# Enterolactone

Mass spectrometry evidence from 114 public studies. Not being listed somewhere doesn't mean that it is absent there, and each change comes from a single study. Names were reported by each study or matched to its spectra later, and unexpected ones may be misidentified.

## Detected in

* feces (Mus musculus): 28 studies
* feces (Homo sapiens): 24 studies
* rumen fluid (Bos taurus): 6 studies
* colon contents (Mus musculus): 6 studies
* urine (Homo sapiens): 5 studies
* cecal contents (Mus musculus): 5 studies
* feces (Rattus norvegicus): 5 studies
* blood serum (Bos taurus): 3 studies
* blood serum (Ovis aries): 3 studies
* cecal contents (Rattus norvegicus): 3 studies
* feces (Bos taurus): 2 studies
* blood plasma (Homo sapiens): 2 studies
* intestinal contents (Mus musculus): 2 studies
* liver (Mus musculus): 2 studies
* rumen fluid (Ovis aries): 2 studies
* blood serum (Rattus norvegicus): 2 studies
* feces (Sus scrofa): 2 studies
* rumen fluid (Bos grunniens): 1 study
* milk (Bos taurus): 1 study
* rectal contents (Bos taurus): 1 study
* jejunal contents (Bos taurus): 1 study
* blood plasma (Bos taurus): 1 study
* blood plasma (Capra hircus): 1 study
* rumen fluid (Capra hircus): 1 study
* blood serum (Capra hircus): 1 study
* feces (Felis catus): 1 study
* intestinal contents (Gallus gallus): 1 study
* cecal contents (Gallus gallus): 1 study
* blood serum (Homo sapiens): 1 study
* cecal contents (Mus musculus with Clostridioides difficile): 1 study
* feces (Mus musculus with Romboutsia ilealis): 1 study
* feces (Mus musculus with Saccharomyces boulardii): 1 study
* intestine (Mus musculus): 1 study
* gut contents (Mus musculus): 1 study
* feces (Ovis aries): 1 study
* intestinal contents (Rattus norvegicus): 1 study
* cecal content (Sus scrofa): 1 study
* colon contents (Sus scrofa): 1 study

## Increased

* Charles River (hyperparasitemia-susceptible) vs Jackson (resistant) vendor mice [cecal content of 7-week-old female C57BL/6 mice]: 4.1× (n=6)
* Envigo (hyperparasitemia-susceptible) vs Jackson (resistant) vendor mice [cecal content of 7-week-old female C57BL/6 mice]: 4.9× (n=6)
* high vs low susceptibility to doxorubicin-induced heart failure, both doxorubicin-treated [feces of doxorubicin-treated rats]: 2.5× (n=7)
* Fu brick tea polysaccharides vs untreated, both with DSS-induced colitis [feces of C57BL/6J mice]: 2.8× (n=5)
* high vs low responders to metformin [feces of people taking metformin]: 6.3× (n=23)

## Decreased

* DSS-induced colitis vs healthy [colonic contents of male C57BL/6 mice]: 45× (n=8)
* DSS-induced colitis vs control [feces of C57BL/6J mice]: 1.6× (n=5)
* DSS-induced colitis vs healthy [feces of mice]: 18× (n=9)
* podophyllotoxin vs control [colonic feces of Sprague-Dawley rats]: 4× (n=7)
* antibiotic treatment vs none, both PRV-infected (2 dpi) [feces of mice]: 9× (n=4)
* high-fat diet vs control diet [feces of mice]: 47× (n=3)
* subarachnoid hemorrhage vs sham (24 h) [colon feces of adult male C57BL/6J mice]: 2.3× (n=7)
* antibiotic treatment vs untreated [feces of female C57BL/6J mice]: quantified only in control (n=8)